# Metabolites in feces of healthy adult men, positive-mode LC-MS

Stool from healthy men was profiled by untargeted reverse-phase LC-MS in positive ion mode. These men served as controls in a study of idiopathic hypogonadotropic hypogonadism. Positive mode favours amines, choline-containing lipids, acylcarnitines and small peptides.

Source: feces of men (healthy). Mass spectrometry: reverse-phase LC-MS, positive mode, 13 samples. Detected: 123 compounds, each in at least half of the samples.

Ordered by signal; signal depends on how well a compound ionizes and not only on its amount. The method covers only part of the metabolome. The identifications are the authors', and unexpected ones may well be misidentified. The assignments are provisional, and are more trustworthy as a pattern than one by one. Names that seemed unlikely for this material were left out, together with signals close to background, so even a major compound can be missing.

| rank | compound |
| --- | --- |
| 1 | 5-Aminovaleric acid betaine |
| 2 | LPC 16:0 |
| 3 | 12-Ketodeoxycholic acid |
| 4 | Urobilin |
| 5 | LPC 18:0 |
| 6 | 2-Piperidone |
| 7 | LPC 18:2 |
| 8 | 5'-Methylthioadenosine |
| 9 | Pro-Ile |
| 10 | MG 18:2 |
| 11 | Hypoxanthine |
| 12 | N-Acetylcadaverine |
| 13 | Leu-Val |
| 14 | LPC 18:1 |
| 15 | Stachydrine |
| 16 | Pro-Leu |
| 17 | PC 16:0_18:2 |
| 18 | Vaccenic acid |
| 19 | CAR 2:0 |
| 20 | Leu-Phe |
| 21 | Ile-Leu |
| 22 | Sphinganine |
| 23 | Nicotinic acid |
| 24 | Choline |
| 25 | Maltotriose |
| 26 | N6,N6,N6-Trimethyllysine |
| 27 | Arginine |
| 28 | Deoxyadenosine |
| 29 | Arachidonic acid |
| 30 | Creatinine |
| 31 | Pipecolic acid |
| 32 | CAR 16:0 |
| 33 | Histidine |
| 34 | CAR 18:1 |
| 35 | MG 18:0 |
| 36 | Arg-Pro |
| 37 | Riboflavin |
| 38 | Pheophorbide A |
| 39 | Tyr-Tyr |
| 40 | DG 18:2_18:2 |
| 41 | Adenosine |
| 42 | Pantothenic acid |
| 43 | Lys-Tyr |
| 44 | Carnitine |
| 45 | Phe-Pro |
| 46 | Lys-Pro |
| 47 | 7-Ketodeoxycholic acid |
| 48 | Creatine |
| 49 | 2'-Deoxyinosine |
| 50 | CAR 18:2 |
| 51 | Val-Val |
| 52 | Phe-Val |
| 53 | 3-Methylhistidine |
| 54 | Tyr-Ile |
| 55 | Trp-Pro |
| 56 | Tyrosine |
| 57 | Phenylalanine |
| 58 | beta-Sitosterol |
| 59 | gamma-Glu-Phe |
| 60 | Gln-Pro |
| 61 | CAR 12:0 |
| 62 | Histamine |
| 63 | Citrulline |
| 64 | Nicotinamide |
| 65 | N-Acetylputrescine |
| 66 | 5-Aminopentanoic acid |
| 67 | Protoporphyrin IX |
| 68 | Val-Gln |
| 69 | Arg-Gly |
| 70 | Taurine |
| 71 | Trp-Ile |
| 72 | Leu-Ser |
| 73 | Val-Met |
| 74 | Trp-Glu |
| 75 | pGlu-Phe |
| 76 | gamma-Glu-Leu |
| 77 | Tyr-Val |
| 78 | Ala-Ala |
| 79 | Arg-Leu |
| 80 | SM 34:1;O2 |
| 81 | Urocanic acid |
| 82 | Trp-Phe |
| 83 | Trigonelline |
| 84 | Betaine |
| 85 | Ala-Lys |
| 86 | Ala-Ile |
| 87 | Cytosine |
| 88 | Ile-Ala |
| 89 | Pro-Phe |
| 90 | Lys-Leu |
| 91 | Gln-Leu |
| 92 | 4-Guanidinobutanoic acid |
| 93 | Tyr-Pro |
| 94 | Val-Pro |
| 95 | Tyramine |
| 96 | Pyroglutamylproline |
| 97 | Paraxanthine |
| 98 | Caffeine |
| 99 | Glycocholic acid |
| 100 | Phe-Ala |
| 101 | Cytidine |
| 102 | Lys-Thr |
| 103 | Pyridoxine |
| 104 | Methionine |
| 105 | Asn-Val |
| 106 | Gly-Leu |
| 107 | Gln-Phe |
| 108 | Ala-Pro |
| 109 | S-Adenosylhomocysteine |
| 110 | Ala-Phe |
| 111 | PE 18:1_18:1 |
| 112 | PE 16:0_18:1 |
| 113 | CAR 4:0 |
| 114 | Pro-Hyp |
| 115 | Lys-Lys |
| 116 | 1-Methyl-4-imidazoleacetic acid |
| 117 | Ala-Glu |
| 118 | Pro-Ala |
| 119 | Thr-Glu |
| 120 | Indole-3-acetic acid |
| 121 | CAR 8:0 |
| 122 | 3-Methyladenine |
| 123 | Glutamine |

The top compound is 5-aminovaleric acid betaine, a product of gut bacteria. Other microbial products rank high as well, such as urobilin, formed when bacteria reduce bilirubin, and the bile acid 12-ketodeoxycholic acid. Dietary traces include pheophorbide A from chlorophyll, stachydrine and caffeine.